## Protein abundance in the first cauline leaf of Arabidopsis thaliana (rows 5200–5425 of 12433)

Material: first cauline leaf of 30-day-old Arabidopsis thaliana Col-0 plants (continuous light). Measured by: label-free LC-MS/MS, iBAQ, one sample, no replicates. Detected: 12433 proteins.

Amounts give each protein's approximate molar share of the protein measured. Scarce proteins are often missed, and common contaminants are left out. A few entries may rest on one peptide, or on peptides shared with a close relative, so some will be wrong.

5200. PRN2, Pirin-like protein 2 | 8.4 ppm
5201. PP7, Serine/threonine-protein phosphatase 7 | 8.4 ppm
5202. At5g13560, At5g13560 | 8.4 ppm
5203. FKBP65, Peptidyl-prolyl cis-trans isomerase FKBP65 | 8.4 ppm
5204. UBP1A, Oligouridylate-binding protein 1A | 8.4 ppm
5205. MRL1, Pentatricopeptide repeat-containing protein MRL1, chloroplastic | 8.4 ppm
5206. BT1, Adenine nucleotide transporter BT1, chloroplastic/mitochondrial | 8.4 ppm
5207. At3g03570, (thale cress) hypothetical protein | 8.4 ppm
5208. At5g05950, (thale cress) hypothetical protein | 8.4 ppm
5209. CuAOgamma1, Amine oxidase [copper-containing] gamma 1 | 8.4 ppm
5210. PFD4, Prefoldin subunit 4 | 8.4 ppm
5211. AT5G54940 | 8.4 ppm
5212. HOS15, WD40 repeat-containing protein HOS15 | 8.4 ppm
5213. AT5G42090 | 8.4 ppm
5214. RLK | 8.4 ppm
5215. CALS2, Callose synthase 2 | 8.4 ppm
5216. LAC11, Laccase-11 | 8.4 ppm
5217. JOX2, Jasmonate-induced oxygenase 2 | 8.3 ppm
5218. XPT, Xylulose 5-phosphate/phosphate translocator, chloroplastic | 8.3 ppm
5219. At3g22520, DUF7081 domain-containing protein | 8.3 ppm
5220. At3g16565, Threonyl and alanyl tRNA synthetase second additional domain-containing protein | 8.3 ppm
5221. At2g48020, Sugar transporter ERD6-like 7 | 8.3 ppm
5222. At4g22360, SWIB complex BAF60b domain-containing protein | 8.3 ppm
5223. RPL26B, Large ribosomal subunit protein uL24y | 8.3 ppm
5224. At5g52960, (thale cress) hypothetical protein | 8.3 ppm
5225. HSP26.5, 26.5 kDa heat shock protein, mitochondrial | 8.3 ppm
5226. AHL13, AT-hook motif nuclear-localized protein 13 | 8.3 ppm
5227. UKL4, Uridine kinase-like protein 4 | 8.3 ppm
5228. At3g09570, Lung seven transmembrane receptor family protein | 8.3 ppm
5229. KINB1, SNF1-related protein kinase regulatory subunit beta-1 | 8.3 ppm
5230. MOS2, Protein MOS2 | 8.3 ppm
5231. At5g06120, ARM repeat superfamily protein | 8.3 ppm
5232. At5g48970, Mitochondrial thiamine diphosphate carrier 2 | 8.3 ppm
5233. MLO2, MLO-like protein 2 | 8.3 ppm
5234. BGLU15, Beta-glucosidase 15 | 8.3 ppm
5235. MIRO2, Mitochondrial Rho GTPase 2 | 8.3 ppm
5236. At4g02010, AT4g02010/T10M13_2 | 8.3 ppm
5237. At3g18050, (thale cress) hypothetical protein | 8.3 ppm
5238. COQ5, 2-methoxy-6-polyprenyl-1,4-benzoquinol methylase, mitochondrial | 8.2 ppm
5239. At4g36500, (thale cress) hypothetical protein | 8.2 ppm
5240. CUTA, Protein CutA, chloroplastic | 8.2 ppm
5241. AAK6, Adenylate kinase isoenzyme 6 homolog | 8.2 ppm
5242. At5g53180, Polypyrimidine tract-binding protein homolog 2 | 8.2 ppm
5243. APF1, Aspartyl protease family protein 1 | 8.2 ppm
5244. At4g11860, Uncharacterized protein AT4g11860 | 8.2 ppm
5245. PEX5, Peroxisome biogenesis protein 5 | 8.2 ppm
5246. At3g61200, Thioesterase domain-containing protein | 8.2 ppm
5247. At5g66290, BLOC-1-related complex subunit 5 | 8.2 ppm
5248. At3g13160, Small ribosomal subunit protein mS79 (rPPR3b) | 8.2 ppm
5249. At1g45150, Alpha-1,6-mannosyl-glycoprotein 2-beta-N-acetylglucosaminyltransferase | 8.2 ppm
5250. BGLU25, Probable inactive beta-glucosidase 25 | 8.2 ppm
5251. SBT3.3, Subtilisin-like protease SBT3.3 | 8.2 ppm
5252. CESA3, Cellulose synthase A catalytic subunit 3 [UDP-forming] | 8.2 ppm
5253. RH35, DEAD-box ATP-dependent RNA helicase 35 | 8.2 ppm
5254. LCD, L-cysteine desulfhydrase | 8.2 ppm
5255. TIM10, Mitochondrial import inner membrane translocase subunit TIM10 | 8.2 ppm
5256. NF-YC11 | 8.2 ppm
5257. AIH, Agmatine deiminase | 8.2 ppm
5258. At5g64090, Hyccin | 8.2 ppm
5259. RBG4, Glycine-rich RNA-binding protein 4, mitochondrial | 8.2 ppm
5260. At3g07810, Putative RNA-binding protein | 8.2 ppm
5261. GFA2, Chaperone protein dnaJ GFA2, mitochondrial | 8.2 ppm
5262. MED10A, Mediator of RNA polymerase II transcription subunit 10a | 8.2 ppm
5263. At2g29370, Tropinone reductase homolog At2g29370 | 8.2 ppm
5264. At3g08680, Probable inactive receptor kinase At3g08680 | 8.2 ppm
5265. At3g02650, Small ribosomal subunit protein mS80 (rPPR6) | 8.1 ppm
5266. At3g22220, HAT transposon superfamily | 8.1 ppm
5267. At5g09880, Splicing factor-like protein | 8.1 ppm
5268. CPK1, Calcium-dependent protein kinase 1 | 8.1 ppm
5269. At4g38040, AT4G38040 protein | 8.1 ppm
5270. At4g13220, AT4G13220 protein | 8.1 ppm
5271. SYP43, Syntaxin-43 | 8.1 ppm
5272. At5g42700, B3 domain-containing protein At5g42700 | 8.1 ppm
5273. At4g16510, YbaK/aminoacyl-tRNA synthetase-associated domain-containing protein | 8.1 ppm
5274. SRK2I, Serine/threonine-protein kinase SRK2I | 8.1 ppm
5275. At2g47250, Probable pre-mRNA-splicing factor ATP-dependent RNA helicase DEAH3 | 8.1 ppm
5276. TPR1 | 8.1 ppm
5277. FPS2, Farnesyl pyrophosphate synthase 2 | 8.1 ppm
5278. At5g66590, (thale cress) hypothetical protein | 8.1 ppm
5279. At1g05910, ATPase family AAA domain-containing protein At1g05910 | 8.1 ppm
5280. AFPH2, AFP homolog 2 | 8.1 ppm
5281. At3g02510, Regulator of chromosome condensation (RCC1) family protein | 8.1 ppm
5282. rpl33, Large ribosomal subunit protein bL33c | 8.1 ppm
5283. At2g31800, Protein kinase domain-containing protein | 8.1 ppm
5284. LUH, Transcriptional corepressor LEUNIG_HOMOLOG | 8.1 ppm
5285. SYP61, Syntaxin-61 | 8.1 ppm
5286. MAP65-7, 65-kDa microtubule-associated protein 7 | 8.1 ppm
5287. MES18, Methylesterase 18 | 8.1 ppm
5288. At3g14090, Exocyst subunit Exo70 family protein | 8.1 ppm
5289. AT5G22340 | 8.1 ppm
5290. At5g08710, Uncharacterized protein At5g08710 | 8.1 ppm
5291. PDIL5-3, Protein disulfide-isomerase 5-3 | 8.1 ppm
5292. GC5, Golgin candidate 5 | 8.1 ppm
5293. CITRX, Thioredoxin-like protein CITRX, chloroplastic | 8.1 ppm
5294. CRK19, Cysteine-rich receptor-like protein kinase 19 | 8.1 ppm
5295. AT1G25211 | 8.1 ppm
5296. UGT80B1, Sterol 3-beta-glucosyltransferase UGT80B1 | 8 ppm
5297. BGLU8, Beta-glucosidase 8 | 8 ppm
5298. At2g36290, Alpha/beta-Hydrolases superfamily protein | 8 ppm
5299. At4g15640, Adenylyl cyclase | 8 ppm
5300. TCP22, Transcription factor TCP22 | 8 ppm
5301. At2g26780, ARM repeat superfamily protein | 8 ppm
5302. At5g01210, AT5g01210/F7J8_190 | 8 ppm
5303. At3g26580, (thale cress) hypothetical protein | 8 ppm
5304. TOC132, Translocase of chloroplast 132, chloroplastic | 8 ppm
5305. At4g39420, Spatacsin carboxy-terminus protein | 8 ppm
5306. RPL18AC, Large ribosomal subunit protein eL20x | 8 ppm
5307. At4g07390, Mannose-P-dolichol utilization defect 1 protein homolog 2 | 8 ppm
5308. At3g01560, Proline-rich receptor-like kinase, putative (DUF1421) | 8 ppm
5309. RAP74, Transcription initiation factor IIF subunit alpha | 8 ppm
5310. CPN10-1, 10 kDa chaperonin 1, chloroplastic | 8 ppm
5311. P4H1, Prolyl 4-hydroxylase 1 | 8 ppm
5312. At2g20560, J domain-containing protein | 8 ppm
5313. RFS5, Probable galactinol--sucrose galactosyltransferase 5 | 8 ppm
5314. ASN3, Asparagine synthetase [glutamine-hydrolyzing] 3 | 8 ppm
5315. MIA40, Mitochondrial intermembrane space import and assembly protein 40 homolog | 8 ppm
5316. MAPDA, N6-mAMP deaminase | 8 ppm
5317. NRPB7, DNA-directed RNA polymerase II subunit 7 | 8 ppm
5318. At3g51580, (thale cress) hypothetical protein | 8 ppm
5319. RPL17A, Large ribosomal subunit protein uL22z | 8 ppm
5320. AT5G42760 | 8 ppm
5321. UMK2, Probable UMP-CMP kinase 2 | 8 ppm
5322. At1g20970, Calponin-like domain protein | 8 ppm
5323. PEL1, Protein PELOTA 1 | 7.9 ppm
5324. At5g11280, (thale cress) hypothetical protein | 7.9 ppm
5325. At4g21570, Organic solute transporter ostalpha protein (DUF300) | 7.9 ppm
5326. At2g39805, Protein YIP | 7.9 ppm
5327. RTM2, Protein RESTRICTED TEV MOVEMENT 2 | 7.9 ppm
5328. At5g22100, Probable RNA 3'-terminal phosphate cyclase-like protein | 7.9 ppm
5329. EMB1444, Pentatricopeptide repeat-containing protein At1g06143 | 7.9 ppm
5330. HDA19, Histone deacetylase 19 | 7.9 ppm
5331. LOG2, Probable E3 ubiquitin-protein ligase LOG2 | 7.9 ppm
5332. At5g61910, DCD (Development and Cell Death) domain protein | 7.9 ppm
5333. KO, Ent-kaurene oxidase, chloroplastic | 7.9 ppm
5334. PUX2, Plant UBX domain-containing protein 2 | 7.9 ppm
5335. GPC1, Glycerophosphocholine acyltransferase 1 | 7.9 ppm
5336. At3g10250, Histidine-tRNA ligase | 7.9 ppm
5337. APY1, Apyrase 1 | 7.9 ppm
5338. BRCC36A | 7.9 ppm
5339. At5g26110, non-specific serine/threonine protein kinase | 7.9 ppm
5340. ICP55, Intermediate cleaving peptidase 55, mitochondrial | 7.9 ppm
5341. BIG2, Brefeldin A-inhibited guanine nucleotide-exchange protein 2 | 7.9 ppm
5342. At3g61210, (thale cress) hypothetical protein | 7.9 ppm
5343. At5g48840, Pantoate--beta-alanine ligase | 7.9 ppm
5344. ACX2, Acyl-coenzyme A oxidase 2, peroxisomal | 7.9 ppm
5345. At2g18245, Alpha/beta-Hydrolases superfamily protein | 7.9 ppm
5346. At4g29090, Putative reverse transcriptase/RNA-dependent DNA polymerase | 7.8 ppm
5347. At2g25910, 3'-5' exonuclease domain-containing protein / K homology domain-containing protein / KH domain-containing protein | 7.8 ppm
5348. CHR11, ISWI chromatin-remodeling complex ATPase CHR11 | 7.8 ppm
5349. JAR1, Jasmonoyl--L-amino acid synthetase JAR1 | 7.8 ppm
5350. At1g72480, Uncharacterized protein At1g72480 | 7.8 ppm
5351. AT3G49800 | 7.8 ppm
5352. EMB1796, Pentatricopeptide repeat-containing protein At3g49240, mitochondrial | 7.8 ppm
5353. FOLB1, Dihydroneopterin aldolase 1 | 7.8 ppm
5354. CAMTA2, Calmodulin-binding transcription activator 2 | 7.8 ppm
5355. At4g36440, G-protein coupled receptor | 7.8 ppm
5356. At4g25660, At4g25660 | 7.8 ppm
5357. RH53, DEAD-box ATP-dependent RNA helicase 53, mitochondrial | 7.8 ppm
5358. NUP85, Nuclear pore complex protein NUP85 | 7.8 ppm
5359. SDH7A, Succinate dehydrogenase subunit 7A, mitochondrial | 7.8 ppm
5360. STY13, Serine/threonine-protein kinase STY13 | 7.8 ppm
5361. DIT2-2, Dicarboxylate transporter 2.2, chloroplastic | 7.8 ppm
5362. FAD8, Temperature-sensitive sn-2 acyl-lipid omega-3 desaturase (ferredoxin), chloroplastic | 7.8 ppm
5363. CYTC-2, Cytochrome c-2 | 7.8 ppm
5364. PANK1, Pantothenate kinase 1 | 7.8 ppm
5365. SEH1, Protein SEH1 | 7.8 ppm
5366. PPD7, PsbP domain-containing protein 7, chloroplastic | 7.7 ppm
5367. At3g28700, Protein arginine methyltransferase NDUFAF7 | 7.7 ppm
5368. S-RBP11, Small RNA-binding protein 11, chloroplastic | 7.7 ppm
5369. PER39, Peroxidase 39 | 7.7 ppm
5370. At5g18250, Transmembrane protein | 7.7 ppm
5371. At5g17190, Endoplasmic reticulum transmembrane protein | 7.7 ppm
5372. PMD1, Peroxisomal and mitochondrial division factor 1 | 7.7 ppm
5373. GAUT11, Hexosyltransferase GAUT11 | 7.7 ppm
5374. COBL7, COBRA-like protein 7 | 7.7 ppm
5375. AT3G61980 | 7.7 ppm
5376. UBC7, Ubiquitin-conjugating enzyme E2 7 | 7.7 ppm
5377. At5g14430, Probable methyltransferase PMT9 | 7.7 ppm
5378. CESA1, Cellulose synthase A catalytic subunit 1 [UDP-forming] | 7.7 ppm
5379. At1g78800, Alpha-1,3/1,6-mannosyltransferase ALG2 | 7.7 ppm
5380. At1g02960, Kinetochore protein | 7.7 ppm
5381. KIN13B, Kinesin-like protein KIN-13B | 7.7 ppm
5382. RLF, Cytochrome b5 domain-containing protein RLF | 7.7 ppm
5383. At1g29370, GBF-interacting protein 1 N-terminal domain-containing protein | 7.7 ppm
5384. At1g75170, Sec14p-like phosphatidylinositol transfer family protein | 7.7 ppm
5385. AT5G64420 | 7.7 ppm
5386. LIGB, Extradiol ring-cleavage dioxygenase | 7.7 ppm
5387. At1g19430, Probable methyltransferase PMT28 | 7.6 ppm
5388. RLP54, Receptor-like protein 54 | 7.6 ppm
5389. At2g30105, LRR repeats and ubiquitin-like domain-containing protein At2g30105 | 7.6 ppm
5390. CPK9, Calcium-dependent protein kinase 9 | 7.6 ppm
5391. At4g12490, pEARLI1-like lipid transfer protein 2 | 7.6 ppm
5392. At3g60510, 3-hydroxyisobutyryl-CoA hydrolase-like protein 1, mitochondrial | 7.6 ppm
5393. SRT2, NAD-dependent protein deacylase SRT2 | 7.6 ppm
5394. At4g22300, Probable carboxylesterase SOBER1-like | 7.6 ppm
5395. At5g52620, Putative F-box protein At5g52620 | 7.6 ppm
5396. At2g32170, Uncharacterized protein At2g32170 | 7.6 ppm
5397. CYP21-3, Peptidyl-prolyl cis-trans isomerase CYP21-3, mitochondrial | 7.6 ppm
5398. At5g14240, Uncharacterized protein At5g14240 | 7.6 ppm
5399. At3g59260, Putative pirin-like protein At3g59260 | 7.6 ppm
5400. At5g38840, FHA domain-containing protein | 7.6 ppm
5401. MORF1, Multiple organellar RNA editing factor 1, mitochondrial | 7.6 ppm
5402. At3g01590, glucose-6-phosphate 1-epimerase | 7.6 ppm
5403. GSTF11, Glutathione S-transferase F11 | 7.6 ppm
5404. IP5P3, Type IV inositol polyphosphate 5-phosphatase 3 | 7.6 ppm
5405. REC3, Protein REDUCED CHLOROPLAST COVERAGE 3 | 7.6 ppm
5406. At5g59540, 1-aminocyclopropane-1-carboxylate oxidase homolog 12 | 7.6 ppm
5407. At3g18580, (thale cress) hypothetical protein | 7.6 ppm
5408. VTC2, GDP-L-galactose phosphorylase 1 | 7.6 ppm
5409. TAF15B, Transcription initiation factor TFIID subunit 15b | 7.5 ppm
5410. At1g61670, Lung seven transmembrane receptor family protein | 7.5 ppm
5411. RPN8B, 26S proteasome non-ATPase regulatory subunit 7 homolog B | 7.5 ppm
5412. At3g02710, ARM repeat superfamily protein | 7.5 ppm
5413. At5g55860, WEB family protein At5g55860 | 7.5 ppm
5414. At3g19900, AT3G19900 protein | 7.5 ppm
5415. At4g24805, (thale cress) hypothetical protein | 7.5 ppm
5416. At3g13224, Uncharacterized protein At3g13224 | 7.5 ppm
5417. At3g45310, Thiol protease aleurain-like | 7.5 ppm
5418. At5g49900, Non-lysosomal glucosylceramidase | 7.5 ppm
5419. KMS1, Vacuole membrane protein KMS1 | 7.5 ppm
5420. TOL2, TOM1-like protein 2 | 7.5 ppm
5421. CPK13, Calcium-dependent protein kinase 13 | 7.5 ppm
5422. At4g01995, Beta-carotene isomerase D27 | 7.5 ppm
5423. GIP1, GBF-interacting protein 1 | 7.5 ppm
5424. VPS54, Vacuolar protein sorting-associated protein 54, chloroplastic | 7.5 ppm
5425. M3KE1, MAP3K epsilon protein kinase 1 | 7.5 ppm